# Fecal bile acids and fatty acids in human infants over the first year, by delivery mode and allergy outcome

Infants at increased risk of allergy, all exclusively breastfed for at least their first 16 weeks, gave stool samples before 16 weeks of age, at 6 months and at 12 months. They were grouped by vaginal or Caesarean birth and by whether they developed allergy during the first year. By 6 and 12 months many had started complementary foods, and some formula; these feeding differences are pooled within each group. A targeted LC-MS assay measured bile acids and long-chain fatty acids.

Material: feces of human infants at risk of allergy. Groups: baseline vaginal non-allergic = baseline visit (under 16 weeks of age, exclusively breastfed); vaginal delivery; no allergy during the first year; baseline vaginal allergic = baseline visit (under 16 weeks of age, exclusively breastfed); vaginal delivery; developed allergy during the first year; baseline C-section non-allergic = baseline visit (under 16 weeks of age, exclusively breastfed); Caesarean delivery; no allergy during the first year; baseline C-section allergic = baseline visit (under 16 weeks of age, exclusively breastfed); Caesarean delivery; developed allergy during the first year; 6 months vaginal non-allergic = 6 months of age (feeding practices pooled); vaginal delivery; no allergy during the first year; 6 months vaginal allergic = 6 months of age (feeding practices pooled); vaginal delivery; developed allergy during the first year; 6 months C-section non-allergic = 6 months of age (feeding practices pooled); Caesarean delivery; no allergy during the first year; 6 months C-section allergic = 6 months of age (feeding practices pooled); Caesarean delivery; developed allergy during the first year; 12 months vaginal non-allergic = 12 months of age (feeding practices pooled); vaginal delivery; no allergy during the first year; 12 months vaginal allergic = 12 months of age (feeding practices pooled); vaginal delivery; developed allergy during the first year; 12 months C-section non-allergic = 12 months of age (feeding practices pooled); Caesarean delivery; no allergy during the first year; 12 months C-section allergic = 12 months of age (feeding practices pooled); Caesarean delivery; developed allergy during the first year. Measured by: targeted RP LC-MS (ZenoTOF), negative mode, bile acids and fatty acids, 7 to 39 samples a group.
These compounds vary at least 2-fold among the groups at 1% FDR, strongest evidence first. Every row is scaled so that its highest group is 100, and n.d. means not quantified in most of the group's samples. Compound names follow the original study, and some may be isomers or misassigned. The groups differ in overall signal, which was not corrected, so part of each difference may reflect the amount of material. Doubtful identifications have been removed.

Name,baseline vaginal non-allergic,baseline vaginal allergic,baseline C-section non-allergic,baseline C-section allergic,6 months vaginal non-allergic,6 months vaginal allergic,6 months C-section non-allergic,6 months C-section allergic,12 months vaginal non-allergic,12 months vaginal allergic,12 months C-section non-allergic,12 months C-section allergic
Ursodeoxycholic acid,2,2,2,<1,3,4,7,2,70,76,100,79
Isodeoxycholic acid,2,2,4,2,8,11,9,3,48,100,29,89
Isoursodeoxycholic acid,1,1,1,1,5,2,5,2,56,100,78,42
Docosahexaenoic acid,43,100,56,94,33,40,30,28,8,5,8,10
Glycoursodeoxycholic acid,7,9,10,5,9,9,8,5,42,46,51,100
Arachidonic acid,69,100,87,91,38,39,33,31,18,10,17,18
7alpha-Hydroxy-3-oxo-5beta-cholan-24-oic acid,9,11,20,10,35,22,22,11,86,100,71,77
EPA,14,35,18,100,9,16,6,8,5,4,6,5
Ursocholic acid,7,6,8,5,13,24,52,11,76,100,76,77
7-Ketolithocholic acid,18,10,38,18,72,71,21,26,76,78,100,56
Oleic acid,32,78,48,100,23,27,22,22,20,17,15,13
Taurohyocholic acid,75,100,67,90,23,42,27,38,15,9,12,20
Chenodeoxycholic acid,19,24,29,10,44,36,37,30,52,42,74,100
Mead acid,19,100,19,40,11,8,7,7,13,7,11,6
Allocholic acid,32,38,44,12,100,76,57,38,52,22,48,45
Taurolithocholic acid 3-sulfate,61,14,39,100,11,25,7,15,9,14,14,6
alpha-Linolenic acid,18,53,30,100,20,26,22,9,25,37,24,42
7-Ketodeoxycholic acid,28,14,42,17,100,99,49,30,51,55,67,43
Dihomo-gamma-linolenic acid,43,100,60,63,40,38,43,34,29,35,35,39
3-Oxocholic acid,35,30,21,28,88,62,42,22,60,100,57,59
Linoleic acid,32,72,64,100,25,45,39,25,42,37,40,37
Hyocholic acid,62,59,78,38,82,81,48,100,40,27,42,70
Cholic acid,45,51,48,38,100,58,47,57,59,51,58,92

Ursodeoxycholic, isoursodeoxycholic and isodeoxycholic acid, which are bile acids modified by gut bacteria, are low in early infancy and highest at 12 months. Docosahexaenoic and arachidonic acid, fatty acids plentiful in breast milk, are highest at baseline and fall with age. Stool metabolite levels vary widely between infants and some groups are small, so peaks in a single allergy or delivery subgroup, such as eicosapentaenoic acid in Caesarean-born allergic infants at baseline, should be read cautiously.